**Colonic-content metabolites in mice 8 hours after intratracheal LPS or saline**

Male C57BL/6 mice received lipopolysaccharide (LPS, 5 mg/kg) into the trachea to cause acute lung injury, while control mice received sterile saline. Colonic contents were collected eight hours later and profiled by untargeted reverse-phase LC-MS in positive ion mode. LPS is a bacterial cell-wall component that triggers strong innate immune inflammation, so this comparison asks whether an injury confined to the lung is accompanied by a shift in the chemistry of the gut lumen.

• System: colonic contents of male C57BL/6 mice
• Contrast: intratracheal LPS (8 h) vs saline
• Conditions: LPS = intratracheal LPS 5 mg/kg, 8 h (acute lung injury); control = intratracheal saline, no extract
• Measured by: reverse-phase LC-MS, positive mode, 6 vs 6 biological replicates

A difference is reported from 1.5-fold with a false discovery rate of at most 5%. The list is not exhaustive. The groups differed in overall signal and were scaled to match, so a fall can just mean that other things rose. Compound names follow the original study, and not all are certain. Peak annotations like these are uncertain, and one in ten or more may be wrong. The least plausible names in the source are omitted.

Of 188 compounds compared, none was higher and 1 lower in “LPS” than in “control”.

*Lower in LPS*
• Tryptamine  6.7x, 6/6 agree, q=0.05

Tryptamine passed the test, lower after LPS. In the colon it is made largely by gut bacteria that decarboxylate tryptophan. Identifications come from untargeted spectral matching, and colonic contents vary considerably from animal to animal.